**Metabolites identified in rat hippocampus by untargeted LC-MS**

Hippocampal tissue was taken from rats in a depression study: untreated controls, animals in a depression model, and model animals given a preparation called YJW. The tissue was extracted in cold aqueous methanol and analysed by untargeted liquid chromatography–mass spectrometry, with identities assigned by matching spectra to a reference library. The list gives compound names only, pooled across all groups, with no amounts.

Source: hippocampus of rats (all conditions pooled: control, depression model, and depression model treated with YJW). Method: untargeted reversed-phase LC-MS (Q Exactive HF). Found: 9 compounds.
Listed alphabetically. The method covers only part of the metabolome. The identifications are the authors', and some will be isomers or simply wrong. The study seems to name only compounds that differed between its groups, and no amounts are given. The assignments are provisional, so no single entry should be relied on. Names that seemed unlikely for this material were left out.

2-Oxo-4-methylthiobutanoic acid
gamma-Linolenic acid
Glycerol 2-phosphate
Oxindole-3-acetic acid
PE P-16:0/16:0
PE P-16:0/16:1
PE P-16:0/20:4
PE P-16:0/22:6
PE P-18:1/22:6

Five of the nine names are plasmalogen phosphatidylethanolamines (PE P-), ether-linked phospholipids that are plentiful in brain membranes and myelin. Several carry docosahexaenoic acid (22:6) or arachidonic acid (20:4), polyunsaturated fatty acids typical of neural tissue. 2-Oxo-4-methylthiobutanoic acid is the keto acid formed when methionine is transaminated.